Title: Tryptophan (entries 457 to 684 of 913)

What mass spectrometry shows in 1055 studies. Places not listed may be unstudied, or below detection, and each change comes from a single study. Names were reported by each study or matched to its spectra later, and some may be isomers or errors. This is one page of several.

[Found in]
root (Nicotiana tabacum): 1 study
cultured cells (Nostoc sp.): 1 study
blood serum (Oreochromis niloticus): 1 study
blood plasma (Oryctolagus cuniculus): 1 study
longissimus dorsi muscle (Oryctolagus cuniculus): 1 study
seed (Oryza sativa): 1 study
leaf sheath (Oryza sativa): 1 study
seedling (Oryza sativa): 1 study
blood plasma (Ovis aries): 1 study
rumen fluid (Ovis aries): 1 study
colonic contents (Ovis aries): 1 study
feces (Ovis aries): 1 study
rumen contents (Ovis aries): 1 study
milk (Ovis aries): 1 study
root (Paeonia lactiflora): 1 study
fruit (Panax ginseng): 1 study
root (Panicum virgatum with Laccaria bicolor): 1 study
feces (Panthera tigris altaica): 1 study
rhizome (Paris polyphylla): 1 study
cultured cells (Pasteurella multocida): 1 study
gill (Penaeus vannamei): 1 study
hepatopancreas (Penaeus vannamei): 1 study
mycelium (Penicillium italicum): 1 study
root (Peucedanum praeruptorum): 1 study
stem (Peucedanum praeruptorum): 1 study
leaf (Peucedanum praeruptorum): 1 study
flower (Peucedanum praeruptorum): 1 study
fruit (Peucedanum praeruptorum): 1 study
flower (Piper sarmentosum): 1 study
fruit (Piper sarmentosum): 1 study
root (Piper sarmentosum): 1 study
stem (Piper sarmentosum): 1 study
hemolymph (Plagiodera versicolora): 1 study
fruiting body (Pleurotus geesteranus): 1 study
leaf (Polygonatum kingianum): 1 study
phloem (Populus deltoides): 1 study
leaf (Populus nigra with Cladosporium cladosporioides): 1 study
phloem (Populus tremula): 1 study
cambium (Populus tremula): 1 study
expanding xylem (Populus tremula): 1 study
mature xylem (Populus tremula): 1 study
root (Populus tremula × Populus tremuloides): 1 study
root (Populus x canescens with Paxillus involutus): 1 study
root (Prunus mume with Prunus persica): 1 study
root (Prunus mume): 1 study
stem (Prunus mume): 1 study
stem (Prunus mume with Prunus persica): 1 study
cultured cells (Prymnesium polylepis): 1 study
cultured cells (Pseudo-nitzschia multistriata): 1 study
cultured cells (Pseudomonas umsongensis): 1 study
cultured cells (Raphidocelis subcapitata): 1 study
colon contents (Rattus norvegicus): 1 study
brain (Rattus norvegicus): 1 study
colon (Rattus norvegicus): 1 study
myocardium (Rattus norvegicus): 1 study
INS-1 cells (Rattus norvegicus): 1 study
hepatocytes (Rattus norvegicus): 1 study
hippocampus (Rattus norvegicus): 1 study
CTX TNA2 cells (Rattus norvegicus): 1 study
NRK-49F cells (Rattus norvegicus): 1 study
feces (Rhinolophus ferrumequinum): 1 study
berry (Ribes nigrum): 1 study
cultured cells (Roseovarius nubinhibens): 1 study
cultured cells (Ruegeria pomeroyi): 1 study
flower (Salix songarica): 1 study
leaf (Salix songarica): 1 study
gill (Scapharca subcrenata): 1 study
shoot (Secale cereale): 1 study
intestine (Seriola dumerili): 1 study
midgut (Sesamia inferens): 1 study
liver (Silurus meridionalis): 1 study
intestinal contents (Siniperca chuatsi): 1 study
leaf (Solanum habrochaites): 1 study
glandular trichome (Solanum habrochaites): 1 study
fruit (Solanum lycopersicum): 1 study
ovary (Solanum lycopersicum): 1 study
glandular trichome (Solanum lycopersicum): 1 study
shoot (Solanum tuberosum): 1 study
leaf (Solanum tuberosum with Phytophthora infestans): 1 study
seed (Sorghum bicolor): 1 study
root (Sorghum bicolor): 1 study
cultured cells (Streptococcus pneumoniae): 1 study
cultured cells (Streptococcus pyogenes): 1 study
cultured cells (Streptomyces clavuligerus): 1 study
cultured cells (Streptomyces virginiae): 1 study
embryo (Strongylocentrotus purpuratus): 1 study
Sertoli cells (Sus scrofa): 1 study
cecal content (Sus scrofa): 1 study
cervix (Sus scrofa): 1 study
endometrium (Sus scrofa): 1 study
jejunum (Sus scrofa): 1 study
placenta (Sus scrofa): 1 study
liver (Sus scrofa): 1 study
longissimus dorsi muscle (Sus scrofa): 1 study
milk (Sus scrofa): 1 study
ileum (Sus scrofa): 1 study
jejunal contents (Sus scrofa): 1 study
IPEC-J2 cells (Sus scrofa): 1 study
IPEC-J2 cells (Sus scrofa with Porcine epidemic diarrhea virus): 1 study
IPEC-J2 cells (Sus scrofa with Rotavirus A): 1 study
IPEC-J2 cells (Sus scrofa with Rotavirus A with Porcine epidemic diarrhea virus): 1 study
cultured cells (Synechococcus sp.): 1 study
pupa (Telenomus remus): 1 study
feces (Trachemys scripta elegans): 1 study
fruiting body (Tremella fuciformis): 1 study
spike (Triticum aestivum): 1 study
grain flour (Triticum aestivum): 1 study
ear (Triticum aestivum): 1 study
anther (Triticum aestivum with Fusarium graminearum): 1 study
grain (Triticum aestivum): 1 study
leaf (Triticum aestivum with Zymoseptoria tritici): 1 study
grain (Triticum turgidum): 1 study
epimastigotes (Trypanosoma cruzi): 1 study
seminal plasma (Tursiops truncatus): 1 study
cultured cells (Vibrio parahaemolyticus): 1 study
seed (Vicia faba): 1 study
flower (Vitex negundo): 1 study
stem (Vitex negundo): 1 study
leaf (Vitex negundo): 1 study
grape must (Vitis vinifera with Saccharomyces cerevisiae): 1 study
cane (Vitis vinifera): 1 study
leaf (Withania somnifera): 1 study
leaf (Zea mays): 1 study
fermented mung bean sour liquid (microbial community with Vigna radiata): 1 study
compost (microbial community): 1 study
aerobic granular sludge (microbial community): 1 study
soil (microbial community with Glycine max): 1 study
cultured cells (microbial community): 1 study
enrichment culture (microbial community): 1 study
hindgut (microbial community with Apis mellifera): 1 study
anammox biofilm (microbial community): 1 study
facial skin (microbial community with Mus musculus): 1 study
rhizosphere soil (microbial community with Zea mays): 1 study
plastisphere (microbial community): 1 study
rhizosphere soil (microbial community with Carthamus tinctorius): 1 study
agricultural soil (microbial community): 1 study
compost (microbial community with Agaricus bisporus): 1 study
rhizosphere (microbial community with Nicotiana tabacum): 1 study
fermented vegetable (microbial community with Brassica napus with Allium chrysanthum): 1 study
in vitro gut microbiota fermentation (microbial community with Mus musculus): 1 study
seawater (microbial community): 1 study
kefir (microbial community with Bos taurus): 1 study
supragingival dental plaque (microbial community with Homo sapiens): 1 study
stinky tofu brine (microbial community with Glycine max): 1 study
lake water (microbial community): 1 study
hindgut (microbial community with Bombus terrestris): 1 study
rhizosphere soil (microbial community with Glycine max): 1 study
cecal microbiota culture (microbial community with Mus musculus): 1 study

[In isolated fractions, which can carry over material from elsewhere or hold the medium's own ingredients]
cultured cells, culture medium (Saccharomyces cerevisiae): 3 studies
cultured cells, culture medium (Enterococcus faecalis): 2 studies
cultured cells, culture medium (Enterococcus faecium): 2 studies
coral reef seawater, dissolved fraction (microbial community): 2 studies
coral reef seawater, dissolved organic matter (microbial community): 2 studies
cultured cells, culture medium (Acinetobacter lwoffii): 1 study
cultured cells, culture medium (Akkermansia muciniphila): 1 study
cell suspension culture, soluble fraction (Arabidopsis thaliana): 1 study
leaf surface, surface wash (Arabidopsis thaliana): 1 study
cultured cells, culture medium (Aspergillus fumigatus): 1 study
cultured cells, culture medium (Bacillus sp. HC-1): 1 study
cultured cells, extracellular vesicles (Bacillus subtilis): 1 study
cultured cells, culture medium (Bacillus subtilis): 1 study
cultured cells, culture medium (Bifidobacterium longum): 1 study
root apoplastic fluid, culture medium (Brassica rapa with Pseudomonas sp.): 1 study
root exudates (Brassica rapa): 1 study
duodenum, mucus (Camelus bactrianus): 1 study
jejunum, mucus (Camelus bactrianus): 1 study
ileum, mucus (Camelus bactrianus): 1 study
flower, culture medium (Dendrobium officinale): 1 study
culture medium (Enterobacter ludwigii): 1 study
leaf, nanovesicles (Eruca vesicaria subsp. sativa): 1 study
cultured cells, cell extract (Escherichia coli): 1 study
cell lysate, cell extract (Escherichia coli): 1 study
cultured cells, culture medium (Escherichia coli): 1 study
cultured cells, culture medium (Gordonia sp. HAEJ-1): 1 study
seawater, dissolved metabolites (Gorgonia ventalina): 1 study
root exudate (Haloxylon ammodendron): 1 study
PANC-1 cells, culture medium (Homo sapiens): 1 study
neurovascular unit-on-a-chip, culture medium (Homo sapiens): 1 study
Ect1/E6E7 cells, culture medium (Homo sapiens): 1 study
Ect1/E6E7 cells, culture medium (Homo sapiens with Acinetobacter lwoffii): 1 study
glioblastoma stem cells, culture medium (Homo sapiens): 1 study
glioblastoma stem cells, culture medium (Homo sapiens with Rattus norvegicus): 1 study
adipocytes, culture medium (Homo sapiens): 1 study
gastric cancer organoids, culture medium (Homo sapiens): 1 study
Caco-2 cells, culture medium (Homo sapiens): 1 study
HepG2 cells, culture medium (Homo sapiens): 1 study
HCE-T cells, culture medium (Homo sapiens): 1 study
red blood cells, erythrocytes (Homo sapiens): 1 study
HepaRG cells, culture medium (Homo sapiens): 1 study
leaf, apoplast (Hordeum vulgare): 1 study
leaf, apoplast (Hordeum vulgare with Xanthomonas translucens): 1 study
cultured cells, culture medium (Klebsiella aerogenes): 1 study
cultured cells, culture medium (Lacticaseibacillus rhamnosus): 1 study
cultured cells, culture medium (Lactiplantibacillus plantarum): 1 study
leaf surface, surface exudates (Lactuca sativa with Escherichia coli): 1 study
leaf apoplast, apoplastic fluid (Lactuca sativa with Escherichia coli): 1 study
cultured cells, culture medium (Leucobacter sp. HA-1 with Bacillus sp. HC-1): 1 study
cultured cells, culture medium (Leucobacter sp. HA-1 with Gordonia sp. HAEJ-1): 1 study
bone marrow, blood plasma (Macaca mulatta with Plasmodium knowlesi): 1 study
cultured cells, culture medium (Morganella morganii): 1 study
proximal colon, mucus (Mus musculus): 1 study
mid colon, mucus (Mus musculus): 1 study
distal colon, mucus (Mus musculus): 1 study
bone marrow-derived macrophages, culture medium (Mus musculus): 1 study
MSIE cells, culture medium (Mus musculus): 1 study
mammary epithelial organoids, culture medium (Mus musculus): 1 study
mammary gland, culture medium (Mus musculus): 1 study
adipocytes differentiated from stromal vascular cells, culture medium (Mus musculus): 1 study
root, root exudates (Musa acuminata): 1 study
cultured cells, culture medium (Myxococcus xanthus): 1 study
root exudate (Oryza sativa): 1 study
seawater, dissolved metabolites (Plexaura homomalla): 1 study
seawater, dissolved metabolites (Porites astreoides): 1 study
cultured cells, culture medium (Proteus mirabilis): 1 study
cultured cells, culture medium (Providencia stuartii): 1 study
root, root exudate (Prunus persica): 1 study
cultured cells, culture medium (Pseudarthrobacter oxydans): 1 study
seawater, dissolved metabolites (Pseudodiploria strigosa): 1 study
cultured cells, culture medium (Pseudomonas protegens): 1 study
hydroponic culture solution, root exudates (Pseudostellaria heterophylla): 1 study
hydroponic culture solution, root exudates (Pseudostellaria heterophylla with Peucedanum praeruptorum): 1 study
seawater, dissolved metabolites (Ramicrusta textilis): 1 study
brain organoids, culture medium (Rattus norvegicus): 1 study
hepatocytes, culture medium (Rattus norvegicus): 1 study
cultured cells, culture medium (Rhizopus microsporus): 1 study
cultured cells, culture medium (Saccharomyces cerevisiae with Weissella confusa): 1 study
cultured cells, extracellular vesicles (Shewanella oneidensis): 1 study
seawater, dissolved metabolites (Siderastrea siderea): 1 study